Arg-Gln

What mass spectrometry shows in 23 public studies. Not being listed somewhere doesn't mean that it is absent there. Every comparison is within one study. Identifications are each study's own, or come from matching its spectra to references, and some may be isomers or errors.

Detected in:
- feces (Mus musculus) [5 studies]
- feces (Homo sapiens) [3 studies]
- cultured cells (Aeromonas veronii) [1 study]
- whole larva (Bombyx mori) [1 study]
- rumen fluid (Capra hircus) [1 study]
- cultured cells (Chlorella) [1 study]
- intestinal contents (Cyprinus carpio) [1 study]
- liver (Eleutheronema tetradactylum) [1 study]
- AGS cells (Homo sapiens) [1 study]
- seminal plasma (Homo sapiens) [1 study]
- semen (Homo sapiens) [1 study]
- cultured cells (Komagataella phaffii) [1 study]
- liver (Mus musculus) [1 study]
- gut contents (Mus musculus) [1 study]
- colon (Rattus norvegicus) [1 study]
- INS-1 cells (Rattus norvegicus) [1 study]
- intestine (Seriola dumerili) [1 study]

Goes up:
- Aeromonas veronii C4 cells; ssrA (tmRNA) deletion vs wild type: 2.1× (n=6)
- seminal plasma of men; gonadotropin-treated idiopathic hypogonadotropic hypogonadism vs healthy: 1.8× (n=13)